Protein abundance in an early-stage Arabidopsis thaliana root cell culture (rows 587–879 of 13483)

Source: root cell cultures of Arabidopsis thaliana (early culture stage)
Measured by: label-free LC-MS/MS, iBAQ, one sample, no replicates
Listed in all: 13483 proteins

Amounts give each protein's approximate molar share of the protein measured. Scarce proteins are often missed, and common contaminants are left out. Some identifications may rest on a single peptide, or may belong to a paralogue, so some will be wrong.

| rank | gene name | accession | description | amount (%) |
| --- | --- | --- | --- | --- |
| 587 | RPS3A | Q9SIP7 | Small ribosomal subunit protein uS3z | 0.035 |
| 588 | ALATS | P36428 | Alanine--tRNA ligase | 0.035 |
| 589 | PP2A4 | P48578 | Serine/threonine-protein phosphatase PP2A-4 catalytic subunit | 0.035 |
| 590 | BAG7 | Q9LVA0 | BAG family molecular chaperone regulator 7 | 0.035 |
| 591 | SSU3 | Q9LYT7 | 3-isopropylmalate dehydratase small subunit 3 | 0.035 |
| 592 | CAT3 | Q42547 | Catalase-3 | 0.035 |
| 593 | PDX11 | O80448 | Pyridoxal 5'-phosphate synthase subunit PDX1.1 | 0.035 |
| 594 | HSP90-1 | P27323 | Heat shock protein 90-1 | 0.035 |
| 595 | CYC1-1 | Q9LK29 | Cytochrome c1 1, heme protein, mitochondrial | 0.035 |
| 596 | atpB | P19366 | ATP synthase subunit beta, chloroplastic | 0.034 |
| 597 | At2g40290 | Q9SIZ2 | Eukaryotic translation initiation factor 2 subunit alpha homolog | 0.034 |
| 598 | At4g31340 | AT4G31340 | Uncharacterized protein At4g31340 | 0.034 |
| 599 | RPS12A | Q9S9P1 | Small ribosomal subunit protein eS12z | 0.034 |
| 600 | CSP1 | O65639 | Cold shock protein 1 | 0.034 |
| 601 | GRF7 | Q96300 | 14-3-3-like protein GF14 nu | 0.034 |
| 602 | SPT16 | O82491 | FACT complex subunit SPT16 | 0.034 |
| 603 | CCT5 | O04450 | T-complex protein 1 subunit epsilon | 0.034 |
| 604 | RER4 | Q94CJ5 | Protein RETICULATA-RELATED 4, chloroplastic | 0.034 |
| 605 | RH53 | Q9LUW5 | DEAD-box ATP-dependent RNA helicase 53, mitochondrial | 0.034 |
| 606 | TUFA | P17745 | Elongation factor Tu, chloroplastic | 0.034 |
| 607 | At2g20760 | Q9SKU1 | Clathrin light chain 1 | 0.034 |
| 608 | ABCF1 | Q9FJH6 | ABC transporter F family member 1 | 0.034 |
| 609 | At5g14590 | Q8LPJ5 | Isocitrate dehydrogenase [NADP], chloroplastic/mitochondrial | 0.034 |
| 610 | emb2734 | AT5G19820 |  | 0.034 |
| 611 | PHB6 | Q9SIL6 | Prohibitin-6, mitochondrial | 0.034 |
| 612 | AER | Q39172 | NADPH-dependent oxidoreductase 2-alkenal reductase | 0.034 |
| 613 | RABE1C | P28186 | Ras-related protein RABE1c | 0.034 |
| 614 | AT5G54760 | AT5G54760 |  | 0.034 |
| 615 | At2g30620 | P26569 | Histone H1.2 | 0.033 |
| 616 | At4g13180 | AT4G13180 | Uncharacterized protein | 0.033 |
| 617 | At3g07090 | AT3G07090 | AT3G07090 protein | 0.033 |
| 618 | POP2 | Q94CE5 | Gamma-aminobutyrate transaminase POP2, mitochondrial | 0.033 |
| 619 | NBP35 | Q8H1Q2 | Cytosolic Fe-S cluster assembly factor NBP35 | 0.033 |
| 620 | HDT2 | Q56WH4 | Histone deacetylase HDT2 | 0.033 |
| 621 | HISN1A | Q9S762 | ATP phosphoribosyltransferase 1, chloroplastic | 0.033 |
| 622 | DRP1A | P42697 | Phragmoplastin DRP1A | 0.033 |
| 623 | CYP20-3 | P34791 | Peptidyl-prolyl cis-trans isomerase CYP20-3, chloroplastic | 0.033 |
| 624 | E1 ALPHA | P52901 | Pyruvate dehydrogenase E1 component subunit alpha-1, mitochondrial | 0.033 |
| 625 | OMR1 | Q9ZSS6 | Threonine dehydratase biosynthetic, chloroplastic | 0.033 |
| 626 | PBD1 | O23714 | Proteasome subunit beta type-2-A | 0.033 |
| 627 | RH38 | Q93ZG7 | DEAD-box ATP-dependent RNA helicase 38 | 0.033 |
| 628 | At4g34450 | Q0WW26 | Coatomer subunit gamma | 0.033 |
| 629 | NAD9 | Q95748 | NADH dehydrogenase [ubiquinone] iron-sulfur protein 3 | 0.033 |
| 630 | At1g71950 | AT1G71950 | Inhibitor I9 domain-containing protein | 0.033 |
| 631 | UGP1 | P57751 | UTP--glucose-1-phosphate uridylyltransferase 1 | 0.033 |
| 632 | At5g05010 | Q93Y22 | Coatomer subunit delta | 0.033 |
| 633 | PPI1 | O23144 | Proton pump-interactor 1 | 0.033 |
| 634 | At2g46540 | AT2G46540 | At2g46540/F11C10.23 | 0.032 |
| 635 | TMN12 | F4JRE0 | Transmembrane 9 superfamily member 12 | 0.032 |
| 636 | SSRP1 | Q05153 | FACT complex subunit SSRP1 | 0.032 |
| 637 | AT3G57000 | AT3G57000 |  | 0.032 |
| 638 | CAS1 | P38605 | Cycloartenol synthase | 0.032 |
| 639 | At2g35810 | AT2G35810 | Ureidoglycolate hydrolase | 0.032 |
| 640 | RPN8A | O24412 | 26S proteasome non-ATPase regulatory subunit 7 homolog A | 0.032 |
| 641 | SR34 | O22315 | Serine/arginine-rich-splicing factor SR34 | 0.032 |
| 642 | At3g02200 | AT3G02200 | Eukaryotic translation initiation factor 3 subunit M | 0.032 |
| 643 | At1g55160 | AT1G55160 | WAS/WASL-interacting family protein | 0.032 |
| 644 | PYRD | P32746 | Dihydroorotate dehydrogenase (quinone), mitochondrial | 0.032 |
| 645 | WDR12 | Q9LF27 | Ribosome biogenesis protein WDR12 homolog | 0.032 |
| 646 | COX5B-1 | Q9LW15 | Cytochrome c oxidase subunit 5b-1, mitochondrial | 0.032 |
| 647 | PES | Q9LYK7 | Pescadillo homolog | 0.032 |
| 648 | At2g03020 | AT2G03020 | Heat shock protein HSP20/alpha crystallin family | 0.032 |
| 649 | NIFS1 | O49543 | Cysteine desulfurase, mitochondrial | 0.032 |
| 650 | GK-2 | Q9M682 | Guanylate kinase 2 | 0.031 |
| 651 | ARP7 | Q8L4Y5 | Actin-related protein 7 | 0.031 |
| 652 | RH7 | Q39189 | DEAD-box ATP-dependent RNA helicase 7 | 0.031 |
| 653 | UBC2 | P42745 | Ubiquitin-conjugating enzyme E2 2 | 0.031 |
| 654 | At4g24830 | Q9SZX3 | Argininosuccinate synthase, chloroplastic | 0.031 |
| 655 | HIT4 | A2RVJ8 | Protein HEAT INTOLERANT 4 | 0.031 |
| 656 | PDC2 | Q9FFT4 | Pyruvate decarboxylase 2 | 0.031 |
| 657 | TPP2 | F4JVN6 | Tripeptidyl-peptidase 2 | 0.031 |
| 658 | At5g22880 | Q9FFC0 | Histone H2B.10 | 0.031 |
| 659 | UPP | Q9M336 | Uracil phosphoribosyltransferase, chloroplastic | 0.031 |
| 660 | ALY2 | Q8L719 | THO complex subunit 4B | 0.031 |
| 661 | EMB1467 | Q9FGI6 | NADH dehydrogenase [ubiquinone] iron-sulfur protein 1, mitochondrial | 0.031 |
| 662 | AT3G53990 | AT3G53990 |  | 0.031 |
| 663 | SPDSYN2 | O48661 | Spermidine synthase 2 | 0.031 |
| 664 | COX6B-1 | Q9S7L9 | Cytochrome c oxidase subunit 6b-1 | 0.031 |
| 665 | CCH | O82089 | Copper transport protein CCH | 0.031 |
| 666 | DHAR2 | Q9FRL8 | Glutathione S-transferase DHAR2 | 0.031 |
| 667 | ALDH2B4 | Q9SU63 | Aldehyde dehydrogenase family 2 member B4, mitochondrial | 0.031 |
| 668 | GSTU13 | Q9FUS6 | Glutathione S-transferase U13 | 0.031 |
| 669 | U2A' | P43333 | U2 small nuclear ribonucleoprotein A' | 0.031 |
| 670 | CSY2 | Q9LXS6 | Citrate synthase 2, peroxisomal | 0.031 |
| 671 | At5g51830 | Q9FLH8 | Probable fructokinase-7 | 0.03 |
| 672 | P2 | Q39173 | NADP-dependent alkenal double bond reductase P2 | 0.03 |
| 673 | CBR2 | P83291 | NADH-cytochrome b5 reductase-like protein | 0.03 |
| 674 | NOP2A | Q9FG73 | 25S rRNA (cytosine-C(5))-methyltransferase NOP2A | 0.03 |
| 675 | ORRM2 | Q9FIU6 | Organelle RRM domain-containing protein 2, mitochondrial | 0.03 |
| 676 | TOM40-1 | Q9LHE5 | Mitochondrial import receptor subunit TOM40-1 | 0.03 |
| 677 | At4g21580 | AT4G21580 | Enoyl reductase (ER) domain-containing protein | 0.03 |
| 678 | TSB2 | P25269 | Tryptophan synthase beta chain 2, chloroplastic | 0.03 |
| 679 | RPL31B | Q9STR1 | Large ribosomal subunit protein eL31y | 0.03 |
| 680 | CGR2 | Q9M2Y6 | Probable pectin methylesterase CGR2 | 0.03 |
| 681 | GRF6 | P48349 | 14-3-3-like protein G-BOX factor 14 lambda | 0.03 |
| 682 | At1g52360 | Q9C827 | Coatomer subunit beta'-2 | 0.03 |
| 683 | At2g46140 | O82355 | Desiccation-related protein At2g46140 | 0.03 |
| 684 | SEC13B | O64740 | Protein transport protein SEC13 homolog B | 0.03 |
| 685 | OASB | P47999 | Cysteine synthase, chloroplastic/chromoplastic | 0.03 |
| 686 | OEP24B | Q8H0Y1 | Outer envelope pore protein 24B, chloroplastic | 0.03 |
| 687 | At2g37690 | AT2G37690 | phosphoribosylaminoimidazole carboxylase | 0.03 |
| 688 | RABH1B | O80501 | Ras-related protein RABH1b | 0.03 |
| 689 | APA1 | O65390 | Aspartic proteinase A1 | 0.03 |
| 690 | At1g63810 | AT1G63810 | Nucleolar protein | 0.03 |
| 691 | FDH | Q570B4 | 3-ketoacyl-CoA synthase 10 | 0.03 |
| 692 | AHB1 | O24520 | Anaerobic nitrite reductase AHB1 | 0.03 |
| 693 | TOM6 | Q9XIA7 | Mitochondrial import receptor subunit TOM6 homolog | 0.03 |
| 694 | At3g11780 | AT3G11780 | MD-2-related lipid recognition domain-containing protein / ML domain-containing protein | 0.03 |
| 695 | PUR5 | Q05728 | Phosphoribosylformylglycinamidine cyclo-ligase, chloroplastic | 0.03 |
| 696 | CYP73A5 | P92994 | Trans-cinnamate 4-monooxygenase | 0.03 |
| 697 | At5g57120 | AT5G57120 | Srp40 C-terminal domain-containing protein | 0.03 |
| 698 | At2g41380 | AT2G41380 | (thale cress) hypothetical protein | 0.03 |
| 699 | ENODL1 | Q9FN39 | Early nodulin-like protein 1 | 0.029 |
| 700 | At3g20370 | AT3G20370 | TRAF-like family protein | 0.029 |
| 701 | At5g11340 | AT5G11340 | Acyl-CoA N-acyltransferases (NAT) superfamily protein | 0.029 |
| 702 | At5g11900 | AT5G11900 | Translation machinery-associated protein 22 | 0.029 |
| 703 | At2g45300 | P05466 | 3-phosphoshikimate 1-carboxyvinyltransferase, chloroplastic | 0.029 |
| 704 | AT2G18740 | AT2G18740 |  | 0.029 |
| 705 | RSZ21 | O81127 | Serine/arginine-rich splicing factor RSZ21 | 0.029 |
| 706 | UBC30 | Q9FKT3 | Ubiquitin-conjugating enzyme E2 30 | 0.029 |
| 707 | WPP2 | Q9C500 | WPP domain-containing protein 2 | 0.029 |
| 708 | CYP18-2 | Q9SIH1 | Peptidyl-prolyl cis-trans isomerase CYP18-2 | 0.029 |
| 709 | At3g22845 | Q9LIL4 | Transmembrane emp24 domain-containing protein p24beta3 | 0.029 |
| 710 | ILL4 | O04373 | IAA-amino acid hydrolase ILR1-like 4 | 0.029 |
| 711 | NAD7 | P93306 | NADH dehydrogenase [ubiquinone] iron-sulfur protein 2 | 0.029 |
| 712 | FUM2 | Q9FI53 | Fumarate hydratase 2 | 0.029 |
| 713 | ASN3 | Q9LFU1 | Asparagine synthetase [glutamine-hydrolyzing] 3 | 0.029 |
| 714 | BOP1 | F4IH25 | Ribosome biogenesis protein BOP1 homolog | 0.029 |
| 715 | RGP5 | Q9FFD2 | Probable UDP-arabinopyranose mutase 5 | 0.029 |
| 716 | RANBP1A | Q9LMK7 | Ran-binding protein 1 homolog a | 0.029 |
| 717 | TWN2 | P93736 | Valine--tRNA ligase, mitochondrial 1 | 0.029 |
| 718 | At4g10320 | F4JLM5 | Isoleucine--tRNA ligase, cytoplasmic | 0.029 |
| 719 | At1g72550 | Q9SGE9 | Phenylalanine--tRNA ligase beta subunit, cytoplasmic | 0.029 |
| 720 | At2g33410 | AT2G33410 | RRM domain-containing protein | 0.029 |
| 721 | TIF3E1 | Q9C5Z3 | Eukaryotic translation initiation factor 3 subunit E | 0.029 |
| 722 | AKR2B | Q29Q26 | Ankyrin repeat domain-containing protein 2B | 0.029 |
| 723 | At2g27730 | Q9ZUX4 | Uncharacterized protein At2g27730, mitochondrial | 0.029 |
| 724 | DSK2B | Q9SII8 | Ubiquitin domain-containing protein DSK2b | 0.028 |
| 725 | CML13 | Q94AZ4 | Probable calcium-binding protein CML13 | 0.028 |
| 726 | NLP3 | Q8RUF8 | Omega-amidase, chloroplastic | 0.028 |
| 727 | ETL1 | Q9ZUL5 | Protein CHROMATIN REMODELING 19 | 0.028 |
| 728 | RGP1 | Q9SRT9 | UDP-arabinopyranose mutase 1 | 0.028 |
| 729 | At4g39280 | Q9T034 | Phenylalanine--tRNA ligase alpha subunit, cytoplasmic | 0.028 |
| 730 | LTPG31 | Q8VYI9 | Non-specific lipid transfer protein GPI-anchored 31 | 0.028 |
| 731 | PFD2 | Q9LJ98 | Prefoldin subunit 2 | 0.028 |
| 732 | LSM2 | Q1H595 | Sm-like protein LSM2 | 0.028 |
| 733 | PEX11E | Q84JW1 | Peroxisomal membrane protein 11E | 0.028 |
| 734 | At5g36230 | AT5G36230 | ARM repeat superfamily protein | 0.028 |
| 735 | At5g28840 | Q93VR3 | GDP-mannose 3,5-epimerase | 0.028 |
| 736 | At1g50920 | Q9C6I8 | Nucleolar GTP-binding protein 1 | 0.028 |
| 737 | SMT2 | Q39227 | 24-methylenesterol C-methyltransferase 2 | 0.028 |
| 738 | HACL | Q9LF46 | 2-hydroxyacyl-CoA lyase | 0.028 |
| 739 | GSTU19 | Q9ZRW8 | Glutathione S-transferase U19 | 0.028 |
| 740 | HMGB4 | Q42344 | High mobility group B protein 4 | 0.028 |
| 741 | At4g02860 | AT4G02860 | Uncharacterized protein At4g02860 | 0.028 |
| 742 | TIM44-2 | Q5XF06 | Mitochondrial import inner membrane translocase subunit TIM44-2 | 0.028 |
| 743 | CINV1 | Q9LQF2 | Alkaline/neutral invertase CINV1 | 0.028 |
| 744 | At5g12940 | AT5G12940 | Leucine-rich repeat-containing N-terminal plant-type domain-containing protein | 0.028 |
| 745 | GRF3 | P42644 | 14-3-3-like protein GF14 psi | 0.028 |
| 746 | ACT1 | AT3G53750 |  | 0.028 |
| 747 | EMB3004 | Q9SQT8 | Bifunctional 3-dehydroquinate dehydratase/shikimate dehydrogenase, chloroplastic | 0.028 |
| 748 | CYP83B1 | O65782 | Cytochrome P450 83B1 | 0.028 |
| 749 | At2g02160 | Q9ZUM0 | Zinc finger CCCH domain-containing protein 17 | 0.028 |
| 750 | At2g02570 | AT2G02570 | Nucleic acid binding/RNA binding protein | 0.028 |
| 751 | GLN1-2 | Q8LCE1 | Glutamine synthetase cytosolic isozyme 1-2 | 0.028 |
| 752 | KCS8 | Q4V3C9 | 3-ketoacyl-CoA synthase 8 | 0.028 |
| 753 | MOD1 | Q9SLA8 | Enoyl-[acyl-carrier-protein] reductase [NADH], chloroplastic | 0.028 |
| 754 | UCH3 | Q8GWE1 | Ubiquitin carboxyl-terminal hydrolase 3 | 0.028 |
| 755 | RPS11B | O65569 | Small ribosomal subunit protein uS17y | 0.027 |
| 756 | NTF2A | Q9FZK4 | Nuclear transport factor 2A | 0.027 |
| 757 | EMB3003 | Q9C8P0 | Dihydrolipoyllysine-residue acetyltransferase component 5 of pyruvate dehydrogenase complex, chloroplastic | 0.027 |
| 758 | CPN60B3 | C0Z361 | Chaperonin 60 subunit beta 3, chloroplastic | 0.027 |
| 759 | ALY1 | Q8L773 | THO complex subunit 4A | 0.027 |
| 760 | RFNR1 | Q9M0V6 | Ferredoxin--NADP reductase, root isozyme 1, chloroplastic | 0.027 |
| 761 | SDF2 | Q93ZE8 | Stromal cell-derived factor 2-like protein | 0.027 |
| 762 | UBC14 | P42747 | Ubiquitin-conjugating enzyme E2 14 | 0.027 |
| 763 | MIRO1 | Q8RXF8 | Mitochondrial Rho GTPase 1 | 0.027 |
| 764 | PMDH1 | O82399 | Malate dehydrogenase 1, peroxisomal | 0.027 |
| 765 | At4g26870 | Q8H104 | Aspartate--tRNA ligase 1, cytoplasmic | 0.027 |
| 766 | ECR1 | O65041 | NEDD8-activating enzyme E1 catalytic subunit | 0.027 |
| 767 | At3g57890 | AT3G57890 | TBCC domain-containing protein 1 | 0.027 |
| 768 | FER3 | Q9LYN2 | Ferritin-3, chloroplastic | 0.027 |
| 769 | RPL27C | P51419 | Large ribosomal subunit protein eL27x | 0.027 |
| 770 | APUM24 | Q9LRZ3 | Pumilio homolog 24 | 0.027 |
| 771 | RABA1C | Q9FK68 | Ras-related protein RABA1c | 0.027 |
| 772 | OPR1 | Q8LAH7 | 12-oxophytodienoate reductase 1 | 0.027 |
| 773 | MORF8 | Q9LKA5 | Multiple organellar RNA editing factor 8, chloroplastic/mitochondrial | 0.027 |
| 774 | SEC61G2 | AT5G50460 |  | 0.027 |
| 775 | AXS2 | Q9SGE0 | UDP-D-apiose/UDP-D-xylose synthase 2 | 0.027 |
| 776 | HOP1 | Q9LNB6 | Hsp70-Hsp90 organizing protein 1 | 0.027 |
| 777 | GYRA | Q9CAF6 | DNA gyrase subunit A, chloroplastic/mitochondrial | 0.027 |
| 778 | PMRT15 | Q8GWT4 | Protein arginine N-methyltransferase 1.5 | 0.027 |
| 779 | GAMMACAL1 | Q9FMV1 | Gamma carbonic anhydrase-like 1, mitochondrial | 0.027 |
| 780 | DRG3 | Q9SVA6 | Developmentally-regulated G-protein 3 | 0.027 |
| 781 | ACX1 | O65202 | Peroxisomal acyl-coenzyme A oxidase 1 | 0.027 |
| 782 | CPK3 | Q42479 | Calcium-dependent protein kinase 3 | 0.027 |
| 783 | PFP-BETA1 | Q8W4M5 | Pyrophosphate--fructose 6-phosphate 1-phosphotransferase subunit beta 1 | 0.027 |
| 784 | RPN3A | Q9LNU4 | 26S proteasome non-ATPase regulatory subunit 3 homolog A | 0.027 |
| 785 | At4g23620 | AT4G23620 | Ribosomal protein L25/Gln-tRNA synthetase, anti-codon-binding domain-containing protein | 0.027 |
| 786 | At2g05830 | Q9ZUG4 | Methylthioribose-1-phosphate isomerase | 0.027 |
| 787 | GPX2 | O04922 | Probable glutathione peroxidase 2 | 0.027 |
| 788 | At3g08030 | AT3G08030 | Uncharacterized protein At3g08030 | 0.027 |
| 789 | COX2 | P93285 | Cytochrome c oxidase subunit 2 | 0.027 |
| 790 | RPP1A | Q8LCW9 | Large ribosomal subunit protein P1w | 0.026 |
| 791 | PNSL5 | Q9ASS6 | Photosynthetic NDH subunit of lumenal location 5, chloroplastic | 0.026 |
| 792 | CYP19-4 | Q8LDP4 | Peptidyl-prolyl cis-trans isomerase CYP19-4 | 0.026 |
| 793 | At1g06760 | P26568 | Histone H1.1 | 0.026 |
| 794 | RBP47C | Q9SX79 | Polyadenylate-binding protein RBP47C | 0.026 |
| 795 | NAP1;1 | Q9SZI2 | Nucleosome assembly protein 1;1 | 0.026 |
| 796 | At2g37470 | Q9ZUS0 | Histone H2B.4 | 0.026 |
| 797 | At1g65820 | AT1G65820 | Glutathione S-transferase 3, mitochondrial | 0.026 |
| 798 | SDH5 | Q9SX77 | Succinate dehydrogenase subunit 5, mitochondrial | 0.026 |
| 799 | TRPA1 | O22765 | Tryptophan synthase alpha chain | 0.026 |
| 800 | OEP64 | Q9LVH5 | Outer envelope protein 64, chloroplastic | 0.026 |
| 801 | At4g29480 | AT4G29480 | (thale cress) hypothetical protein | 0.026 |
| 802 | KAS1 | P52410 | 3-oxoacyl-[acyl-carrier-protein] synthase I, chloroplastic | 0.026 |
| 803 | PDIL1-2 | Q9SRG3 | Protein disulfide isomerase-like 1-2 | 0.026 |
| 804 | GSTF10 | P42761 | Glutathione S-transferase F10 | 0.026 |
| 805 | HP30-1 | Q9SCK3 | Chloroplastic import inner membrane translocase subunit HP30-1 | 0.026 |
| 806 | PMM | O80840 | Phosphomannomutase | 0.026 |
| 807 | RH5 | Q9C551 | DEAD-box ATP-dependent RNA helicase 5 | 0.026 |
| 808 | CARB | Q42601 | Carbamoyl phosphate synthase arginine-specific large chain, chloroplastic | 0.026 |
| 809 | CLO | Q9LNC5 | 110 kDa U5 small nuclear ribonucleoprotein component CLO | 0.026 |
| 810 | RPS15D | Q9FY64 | Small ribosomal subunit protein uS19x | 0.026 |
| 811 | At1g54690 | Q9S9K7 | Probable histone H2AXb | 0.026 |
| 812 | At5g18400 | Q8L7Z3 | Anamorsin homolog | 0.026 |
| 813 | RPS9C | Q9FLF0 | Small ribosomal subunit protein uS4y | 0.026 |
| 814 | ARD3 | Q8W108 | Acireductone dioxygenase 3 | 0.026 |
| 815 | APT5 | Q9LFP0 | Adenine phosphoribosyltransferase 5 | 0.026 |
| 816 | OASA1 | P47998 | Cysteine synthase 1 | 0.026 |
| 817 | BPA1 | Q9LFD5 | Binding partner of ACD11 1 | 0.026 |
| 818 | RIN1 | Q9FMR9 | RuvB-like protein 1 | 0.026 |
| 819 | At3g18860 | AT3G18860 | Transducin family protein / WD-40 repeat family protein | 0.026 |
| 820 | CYP18-1 | Q9LPC7 | Peptidyl-prolyl cis-trans isomerase CYP18-1 | 0.026 |
| 821 | GLN1-1 | Q56WN1 | Glutamine synthetase cytosolic isozyme 1-1 | 0.026 |
| 822 | At2g34250 | AT2G34250 | AT2G34250 protein | 0.025 |
| 823 | SSL10 | Q4V3D9 | Protein STRICTOSIDINE SYNTHASE-LIKE 10 | 0.025 |
| 824 | AKR4C10 | Q84TF0 | Aldo-keto reductase family 4 member C10 | 0.025 |
| 825 | At5g20160 | AT5G20160 | H/ACA ribonucleoprotein complex subunit 2 | 0.025 |
| 826 | RFNR2 | Q9S9P8 | Ferredoxin--NADP reductase, root isozyme 2, chloroplastic | 0.025 |
| 827 | AT3G62840 | AT3G62840 |  | 0.025 |
| 828 | UGD3 | Q9LF33 | UDP-glucose 6-dehydrogenase 3 | 0.025 |
| 829 | GRXS15 | Q8LBK6 | Monothiol glutaredoxin-S15, mitochondrial | 0.025 |
| 830 | ELF5A-3 | Q9C505 | Eukaryotic translation initiation factor 5A-3 | 0.025 |
| 831 | ACBP6 | P57752 | Acyl-CoA-binding domain-containing protein 6 | 0.025 |
| 832 | At2g35010 | O64764 | Thioredoxin O1, mitochondrial | 0.025 |
| 833 | PFP-ALPHA2 | Q9C9K3 | Pyrophosphate--fructose 6-phosphate 1-phosphotransferase subunit alpha 2 | 0.025 |
| 834 | UBP14 | Q8L6Y1 | Ubiquitin carboxyl-terminal hydrolase 14 | 0.025 |
| 835 | At2g37990 | Q9SH88 | Ribosome biogenesis regulatory protein homolog | 0.025 |
| 836 | PRA1B1 | Q9LYN0 | PRA1 family protein B1 | 0.025 |
| 837 | At5g06360 | AT5G06360 | Ribosome biogenesis protein NSA2 homolog | 0.025 |
| 838 | CYP22 | Q9ZVJ4 | Peptidyl-prolyl cis-trans isomerase CYP22 | 0.025 |
| 839 | At2g43780 | AT2G43780 | At2g43780/F18O19.11 | 0.025 |
| 840 | RGP4 | Q9LUE6 | Probable UDP-arabinopyranose mutase 4 | 0.025 |
| 841 | CLC2 | O04209 | Clathrin light chain 2 | 0.025 |
| 842 | MPC4 | O49636 | Mitochondrial pyruvate carrier 4 | 0.025 |
| 843 | PHOS34 | Q8L4N1 | Universal stress protein PHOS34 | 0.025 |
| 844 | At3g12130 | Q9C7C3 | Zinc finger CCCH domain-containing protein 36 | 0.025 |
| 845 | LSM6A | Q9M1Z3 | Sm-like protein LSM6A | 0.025 |
| 846 | At2g21870 | Q9SJ12 | Probable ATP synthase 24 kDa subunit, mitochondrial | 0.025 |
| 847 | At1g33490 | AT1G33490 | E3 ubiquitin-protein ligase | 0.025 |
| 848 | At1g19880 | AT1G19880 | Regulator of chromosome condensation (RCC1) family protein | 0.025 |
| 849 | GRXC4 | Q8LFQ6 | Glutaredoxin-C4 | 0.025 |
| 850 | SDRA | Q9S9W2 | Short-chain dehydrogenase/reductase SDRA | 0.025 |
| 851 | AT4G10750 | AT4G10750 |  | 0.024 |
| 852 | RZ1A | Q9LIN3 | Glycine-rich RNA-binding protein RZ1A | 0.024 |
| 853 | OASC | Q43725 | Cysteine synthase, mitochondrial | 0.024 |
| 854 | At2g31410 | AT2G31410 | Coiled-coil domain-containing protein 86 | 0.024 |
| 855 | NDPK3 | O49203 | Nucleoside diphosphate kinase III, chloroplastic/mitochondrial | 0.024 |
| 856 | RTNLB4 | Q9FFS0 | Reticulon-like protein B4 | 0.024 |
| 857 | ASN2 | Q9LV77 | Asparagine synthetase [glutamine-hydrolyzing] 2 | 0.024 |
| 858 | DHAR1 | Q9FWR4 | Glutathione S-transferase DHAR1, mitochondrial | 0.024 |
| 859 | MSR2 | Q0WPA5 | Protein MANNAN SYNTHESIS-RELATED 2 | 0.024 |
| 860 | G6PD2 | Q9FY99 | Glucose-6-phosphate 1-dehydrogenase 2, chloroplastic | 0.024 |
| 861 | At1g24050 | AT1G24050 | At1g24050/T23E23_11 | 0.024 |
| 862 | NAP1;2 | Q9ZUP3 | Nucleosome assembly protein 1;2 | 0.024 |
| 863 | At2g21250 | AT2G21250 | NAD(P)-linked oxidoreductase superfamily protein | 0.024 |
| 864 | CML27 | Q9LE22 | Probable calcium-binding protein CML27 | 0.024 |
| 865 | PRXIIE | Q949U7 | Peroxiredoxin-2E, chloroplastic | 0.024 |
| 866 | At1g71840 | AT1G71840 | Transducin family protein / WD-40 repeat family protein | 0.024 |
| 867 | SAP130A | AT3G55220 |  | 0.024 |
| 868 | At2g34040 | AT2G34040 | Apoptosis inhibitory protein 5 (API5) | 0.024 |
| 869 | ADF3 | Q9ZSK4 | Actin-depolymerizing factor 3 | 0.024 |
| 870 | GSTF6 | P42760 | Glutathione S-transferase F6 | 0.024 |
| 871 | PFK3 | Q94AA4 | ATP-dependent 6-phosphofructokinase 3 | 0.024 |
| 872 | EBP2 | Q9LUJ5 | Probable rRNA-processing protein EBP2 homolog | 0.024 |
| 873 | PRMT10 | Q9MAT5 | Protein arginine N-methyltransferase PRMT10 | 0.024 |
| 874 | AT5G43960 | AT5G43960 |  | 0.024 |
| 875 | OVA9 | Q8W4F3 | Glutamine--tRNA ligase, cytoplasmic | 0.024 |
| 876 | TRM112A | Q8LFJ5 | Multifunctional methyltransferase subunit TRM112 homolog A | 0.024 |
| 877 | RPS3AA | Q9CAV0 | Small ribosomal subunit protein eS1z | 0.024 |
| 878 | ADF2 | Q39251 | Actin-depolymerizing factor 2 | 0.024 |
| 879 | At2g33845 | AT2G33845 | Expressed protein | 0.024 |